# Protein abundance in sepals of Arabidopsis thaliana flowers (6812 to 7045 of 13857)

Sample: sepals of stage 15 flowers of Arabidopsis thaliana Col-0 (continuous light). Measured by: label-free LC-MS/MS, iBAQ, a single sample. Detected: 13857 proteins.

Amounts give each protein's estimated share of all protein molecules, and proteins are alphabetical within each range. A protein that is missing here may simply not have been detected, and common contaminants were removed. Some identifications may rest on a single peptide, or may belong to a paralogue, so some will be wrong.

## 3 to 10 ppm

| gene | protein name |
| --- | --- |
| ABI2 | Protein phosphatase 2C 77 |
| AGD2 | Probable aldo-keto reductase 2 |
| ALA2 | Phospholipid-transporting ATPase 2 |
| ANTR1 | Sodium-dependent phosphate transport protein 1, chloroplastic |
| AOP1 | Probable 2-oxoglutarate-dependent dioxygenase AOP1 |
| APUM6 | Pumilio homolog 6, chloroplastic |
| ARL2 | ADP-ribosylation factor-like protein 2 |
| ARPC2A | Actin-related protein 2/3 complex subunit 2A |
| At1g05540 | KIB1-4 beta-propeller domain-containing protein |
| At1g06640 | 1-aminocyclopropane-1-carboxylate oxidase homolog 2 |
| At1g06720 | P-loop containing nucleoside triphosphate hydrolases superfamily protein |
| At1g08530 | Chitinase-like protein |
| At1g11330 | G-type lectin S-receptor-like serine/threonine-protein kinase At1g11330 |
| At1g12200 | Flavin-containing monooxygenase FMO GS-OX-like 2 |
| At1g12830 | F13K23.8 protein |
| At1g13130 | At1g13130 |
| At1g20430 | Uncharacterized protein |
| At1g20770 | Vacuolar ATPase assembly protein VMA22 |
| At1g22750 | Transmembrane protein |
| At1g22960 | Pentatricopeptide repeat-containing protein At1g22960, mitochondrial |
| At1g23750 | F5O8.30 protein |
| At1g24300 | GYF domain-containing protein |
| At1g26761 | Arabinanase/levansucrase/invertase |
| At1g27430 | GYF domain-containing protein |
| At1g27900 | Probable pre-mRNA-splicing factor ATP-dependent RNA helicase DEAH4 |
| At1g30700 | Berberine bridge enzyme-like 8 |
| At1g30890 | Integral membrane HRF1 family protein |
| At1g34750 | Probable protein phosphatase 2C 10 |
| At1g44800 | WAT1-related protein At1g44800 |
| At1g47380 | Probable protein phosphatase 2C 12 |
| AT1G61990 |  |
| At1g62730 | At1g62730 |
| At1g65150 | T23K8.6 |
| At1g67410 | Exostosin family protein |
| At1g68070 | RING-type E3 ubiquitin transferase |
| At1g70540 | Uncharacterized protein At1g70540 |
| At1g71350 | At1g71350 |
| At1g75290 | NAD(P)-binding Rossmann-fold superfamily protein |
| AT1G78880 |  |
| At1g80270 | Pentatricopeptide repeat-containing protein At1g80270, mitochondrial |
| At2g01610 | Pectinesterase inhibitor domain-containing protein |
| AT2G01710 |  |
| At2g15240 | At2g15240/F15A23.2 |
| At2g24330 | Uncharacterized protein At2g24330 |
| At2g29590 | Acyl-coenzyme A thioesterase 13 |
| At2g30270 | Protein LURP-one-related 7 |
| At2g31240 | Putative kinesin light chain |
| At2g44200 | At2g44200/F6E13.34 |
| At2g44370 | At2g44370 |
| At3g05165 | Sugar transporter ERD6-like 11 |
| At3g06770 | Pectin lyase-like superfamily protein |
| At3g09250 | Nuclear transport factor 2 (NTF2) family protein |
| At3g11230 | Protein yippee-like At3g11230 |
| At3g11320 | Probable sugar phosphate/phosphate translocator At3g11320 |
| At3g11620 | Alpha/beta-Hydrolases superfamily protein |
| AT3G11950 |  |
| At3g13150 | Pentatricopeptide repeat-containing protein At3g13150 |
| At3g13990 | GBF-interacting protein 1 N-terminal domain-containing protein |
| At3g16200 | DNA-directed RNA polymerase subunit beta |
| At3g24180 | Non-lysosomal glucosylceramidase |
| At3g26100 | RCC1-like domain-containing protein |
| At3g48200 | Transmembrane protein |
| AT3G49800 |  |
| At4g03120 | U1 small nuclear ribonucleoprotein C |
| At4g09580 | Uncharacterized membrane protein At4g09580 |
| At4g13400 | Uncharacterized protein AT4g13400 |
| At4g15790 | Uncharacterized protein |
| AT4G25150 |  |
| At4g25180 | At4g25180 |
| At4g29270 | Acid phosphatase |
| At4g30900 | Endonuclease/exonuclease/phosphatase domain-containing protein |
| At4g32560 | Paramyosin-like protein |
| At4g33820 | Endo-1,4-beta-xylanase 5-like |
| At4g37820 | Transmembrane protein |
| At5g04060 | Probable methyltransferase PMT7 |
| At5g05360 | At5g05360 |
| At5g06220 | Uncharacterized protein At5g06220 |
| At5g06440 | AT5G06440 protein |
| At5g09960 | (thale cress) hypothetical protein |
| At5g11640 | Thioredoxin superfamily protein |
| At5g11700 | Uncharacterized protein At5g11700 |
| At5g15680 | (thale cress) hypothetical protein |
| At5g17280 | (thale cress) hypothetical protein |
| At5g19590 | (thale cress) hypothetical protein |
| At5g24010 | Probable receptor-like protein kinase At5g24010 |
| AT5G37480 |  |
| At5g37710 | Alpha/beta-Hydrolases superfamily protein |
| At5g38220 | Serine aminopeptidase S33 domain-containing protein |
| At5g46420 | Uncharacterized protein At5g46420 |
| AT5G48650 |  |
| At5g48660 | Endoplasmic reticulum transmembrane protein |
| At5g48970 | Mitochondrial thiamine diphosphate carrier 2 |
| At5g58480 | Glucan endo-1,3-beta-glucosidase 9 |
| At5g59140 | Elongin-C |
| At5g59210 | Myosin heavy chain-like protein |
| AT5G59770 |  |
| At5g61450 | P-loop containing nucleoside triphosphate hydrolases superfamily protein |
| At5g63280 | (thale cress) hypothetical protein |
| ATG5 | Autophagy protein 5 |
| ATG8G | Autophagy-related protein 8g |
| AZF2 | Zinc finger protein AZF2 |
| BGAL7 | Beta-galactosidase 7 |
| BIO3-BIO1 | Bifunctional dethiobiotin synthetase/7,8-diamino-pelargonic acid aminotransferase, mitochondrial |
| BRM | ATP-dependent helicase BRM |
| CBSDUFCH2 | DUF21 domain-containing protein At1g55930, chloroplastic |
| CCME | Cytochrome c-type biogenesis protein CcmE homolog, mitochondrial |
| CDA8 | Cytidine deaminase 8 |
| CDS1 | Phosphatidate cytidylyltransferase 1 |
| CID3 | Polyadenylate-binding protein-interacting protein 3 |
| CKL3 | Casein kinase 1-like protein 3 |
| CKS2 | Cyclin-dependent kinases regulatory subunit 2 |
| CLPX2 | CLP protease regulatory subunit CLPX2, mitochondrial |
| CM1 | Chorismate mutase 1, chloroplastic |
| CPN60B4 | Chaperonin 60 subunit beta 4, chloroplastic |
| CRK4 | CDPK-related kinase 4 |
| CRK5 | CDPK-related kinase 5 |
| CSLB4 | Cellulose synthase-like protein B4 |
| CSY5 | Citrate synthase 5, mitochondrial |
| CXE18 | Probable carboxylesterase 18 |
| CYP94B1 | Cytochrome P450 94B1 |
| CYP96A15 | Alkane hydroxylase MAH1 |
| DDB1B | DNA damage-binding protein 1b |
| DPD1 | Exonuclease DPD1, chloroplastic/mitochondrial |
| DTX33 | Protein DETOXIFICATION 33 |
| EDA30 | Protein EMBRYO SAC DEVELOPMENT ARREST 30 |
| EDR1 | Serine/threonine-protein kinase EDR1 |
| EIF4B3 | Eukaryotic translation initiation factor 4B3 |
| EIN2 | Ethylene-insensitive protein 2 |
| emb1974 |  |
| ERDJ3A | DnaJ protein ERDJ3A |
| ESP3 | Pre-mRNA-splicing factor ATP-dependent RNA helicase DEAH1 |
| EXPB3 | Expansin-B3 |
| FAD-OXR | Berberine bridge enzyme-like 22 |
| FIP2 | FH protein interacting protein FIP2 |
| FKGP | Bifunctional fucokinase/GDP-fucose pyrophosphorylase |
| GAUT4 | Probable galacturonosyltransferase 4 |
| GHR1 | LRR receptor-like serine/threonine-protein kinase GHR1 |
| GPL1 | GLABROUS1 enhancer-binding protein-like 1 |
| GULLO5 | L-gulonolactone oxidase 5 |
| HIPP06 | Heavy metal-associated isoprenylated plant protein 6 |
| HIR3 | Hypersensitive-induced response protein 3 |
| HMGB1 | High mobility group B protein 1 |
| HPT1 | Homogentisate phytyltransferase 1, chloroplastic |
| HST1 | Protein HASTY 1 |
| HVA22I | HVA22-like protein i |
| IAA7 | Auxin-responsive protein IAA7 |
| IMPA6 | Importin subunit alpha-6 |
| JMJ24 | E3 ubiquitin-protein ligase JMJ24 |
| KCS12 | 3-ketoacyl-CoA synthase 12 |
| KIN13A | Kinesin-like protein KIN-13A |
| KIN13B | Kinesin-like protein KIN-13B |
| KIN14D | Kinesin-like protein KIN-14D |
| LAC17 | Laccase-17 |
| LAC6 | Laccase-6 |
| LAF3 | Protein LONG AFTER FAR-RED 3 |
| LARP1C | La-related protein 1C |
| LAX3 | Auxin transporter-like protein 3 |
| LCR34 | Putative defensin-like protein 142 |
| LSG1-1 | GTPase LSG1-1 |
| LSM1B | Sm-like protein LSM1B |
| LTPG7 | Non-specific lipid transfer protein GPI-anchored 7 |
| MAPR4 | Membrane-associated progesterone-binding protein 4 |
| MED20A | Mediator of RNA polymerase II transcription subunit 20a |
| MED6 | Mediator of RNA polymerase II transcription subunit 6 |
| MON1 | Vacuolar fusion protein MON1 homolog |
| MSL10 | Mechanosensitive ion channel protein 10 |
| NAC59 | NAC domain-containing protein 59 |
| NAI1 | Transcription factor NAI1 |
| NAS4 | Probable nicotianamine synthase 4 |
| NDT1 | Nicotinamide adenine dinucleotide transporter 1, chloroplastic |
| NPF1.1 | Protein NRT1/ PTR FAMILY 1.1 |
| NUP1 | Nuclear pore complex protein NUP1 |
| NUP214 | Nuclear pore complex protein NUP214 |
| OBE4 | Protein OBERON 4 |
| OFUT31 | O-fucosyltransferase 31 |
| OMR1 | Threonine dehydratase biosynthetic, chloroplastic |
| PAC | Protein PALE CRESS, chloroplastic |
| PAH2 | Phosphatidate phosphatase PAH2 |
| PAM16L2 | Mitochondrial import inner membrane translocase subunit PAM16 like 2 |
| PAO5 | Probable polyamine oxidase 5 |
| PDLP1 | Plasmodesmata-located protein 1 |
| PDPK2 | 3-phosphoinositide-dependent protein kinase 2 |
| PER54 | Peroxidase 54 |
| PER9 | Peroxidase 9 |
| PEX1 | Peroxisomal ATPase PEX1 |
| PIN3 | Auxin efflux carrier component 3 |
| PIRL3 | Plant intracellular Ras-group-related LRR protein 3 |
| PLP3B | Thioredoxin domain-containing protein PLP3B |
| PMIR1 | Protein PLASTID MOVEMENT IMPAIRED 1-RELATED 1 |
| POLD2 | DNA polymerase delta small subunit |
| PPA4 | Soluble inorganic pyrophosphatase 4 |
| PRDA1 | Protein PEP-RELATED DEVELOPMENT ARRESTED 1, chloroplastic |
| PRORP1 | Proteinaceous RNase P 1, chloroplastic/mitochondrial |
| PRP40C | Pre-mRNA-processing protein 40C |
| PSI3 | Protein PSK SIMULATOR 3 |
| PUX13 | Plant UBX domain-containing protein 13 |
| QSOX1 | Sulfhydryl oxidase 1 |
| RABA2B | Ras-related protein RABA2b |
| RBL | Protein RBL |
| RGLG3 | E3 ubiquitin-protein ligase RGLG3 |
| RH30 | DEAD-box ATP-dependent RNA helicase 30 |
| RIPK | Serine/threonine-protein kinase RIPK |
| RNR2A | Ribonucleoside-diphosphate reductase small chain A |
| RPS12 | Small ribosomal subunit protein uS12m |
| RPS16-2 | Small ribosomal subunit protein bS16m/bS16c |
| RPS17D | Small ribosomal subunit protein eS17w |
| RSZ22A | Serine/arginine-rich splicing factor RSZ22A |
| S40-1 | Protein S40-1 |
| SBT1.5 | Subtilisin-like protease SBT1.5 |
| SBT2.1 | Subtilisin-like protease SBT2.1 |
| SCPL13 | Serine carboxypeptidase-like 13 |
| SDR4 | Short-chain dehydrogenase reductase 4 |
| SGR6 | Protein SHOOT GRAVITROPISM 6 |
| SHM7 | Serine hydroxymethyltransferase 7 |
| SMP2 | Pre-mRNA-splicing factor SLU7-B |
| SPPL1 | Signal peptide peptidase-like 1 |
| SPS3 | Probable sucrose-phosphate synthase 3 |
| SRM1 | Transcription factor SRM1 |
| SRP9 | Signal recognition particle 9 kDa protein |
| SUGTL5 | Sugar transporter ERD6-like 12 |
| SULTR3;5 | Probable sulfate transporter 3.5 |
| TOL5 | TOM1-like protein 5 |
| TON1B | Protein TONNEAU 1b |
| TPS6 | Alpha,alpha-trehalose-phosphate synthase [UDP-forming] 6 |
| TRZ2 | tRNase Z TRZ2, chloroplastic |
| UBA2B | UBP1-associated protein 2B |
| UGT73C1 | UDP-glycosyltransferase 73C1 |
| UNI | Disease resistance protein UNI |
| UPL1 | E3 ubiquitin-protein ligase UPL1 |
| VPS2.1 | Vacuolar protein sorting-associated protein 2 homolog 1 |
| VPS37-1 | Vacuolar protein-sorting-associated protein 37 homolog 1 |
| WCRKC2 | Thioredoxin-like 3-2, chloroplastic |
| XTH18 | Probable xyloglucan endotransglucosylase/hydrolase protein 18 |
| XTH9 | Xyloglucan endotransglucosylase/hydrolase protein 9 |